Title: DGDG 34:4

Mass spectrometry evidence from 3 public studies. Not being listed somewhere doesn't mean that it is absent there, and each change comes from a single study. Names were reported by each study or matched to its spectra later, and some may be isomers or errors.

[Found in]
• seedling (Arabidopsis thaliana)  1 study
• leaf (Solanum lycopersicum)  1 study
• fruit pericarp (Solanum lycopersicum)  1 study
• ocean water column (microbial community)  1 study